TG 18:0_36:3

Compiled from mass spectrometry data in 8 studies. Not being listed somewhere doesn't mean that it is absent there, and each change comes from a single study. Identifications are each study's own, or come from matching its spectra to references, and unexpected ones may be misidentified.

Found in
N/TERT-1 cells (Homo sapiens)	1 study
786-O xenograft tumor (Homo sapiens with Mus musculus)	1 study
lung (Homo sapiens)	1 study
blood serum (Homo sapiens)	1 study
blood plasma (Homo sapiens)	1 study
breast cancer cell lines (Homo sapiens)	1 study
EO771 cells (Mus musculus)	1 study

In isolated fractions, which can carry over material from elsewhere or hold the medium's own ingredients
BV-2 cells, culture medium (Mus musculus)	1 study

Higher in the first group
acute COVID-19 (at hospital admission) vs healthy controls [EDTA blood plasma of adults]: 1.6x (n=28)